Sphingolipids in Epstein-Barr virus-infected versus uninfected human AGS gastric carcinoma cells under DMSO vehicle

AGS gastric adenocarcinoma cells latently infected with Epstein-Barr virus were compared with uninfected parental AGS cells, with both given DMSO vehicle only. This comparison serves as the vehicle control for experiments with ceramide analogues. Sphingolipids were measured by reversed-phase LC-MS in positive ion mode.

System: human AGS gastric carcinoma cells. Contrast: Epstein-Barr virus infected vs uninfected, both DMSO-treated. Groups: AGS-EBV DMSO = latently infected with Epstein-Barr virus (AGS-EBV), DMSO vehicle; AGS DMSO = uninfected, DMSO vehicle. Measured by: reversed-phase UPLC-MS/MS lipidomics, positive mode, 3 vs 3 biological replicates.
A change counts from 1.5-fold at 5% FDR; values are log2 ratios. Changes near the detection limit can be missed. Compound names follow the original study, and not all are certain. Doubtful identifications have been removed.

Of 25 compounds compared, none was higher and 4 lower in “AGS-EBV DMSO” than in “AGS DMSO”.

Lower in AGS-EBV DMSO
{"compound": "HexCer 18:1;O2/14:0", "log2_fold_change": -1.8, "q": 0.03}
{"compound": "Cer 18:1;O2/20:0", "log2_fold_change": -1.5, "q": 0.008}
{"compound": "Cer 18:1;O2/18:0", "log2_fold_change": -1.3, "q": 0.008}
{"compound": "Cer 18:1;O2/22:0", "log2_fold_change": -0.9, "q": 0.03}

The species that passed the test are all lower in infected cells: HexCer 14:0 and the C18, C20 and C22 ceramides. The infected cells are a separately maintained line, so clonal differences may contribute alongside the virus.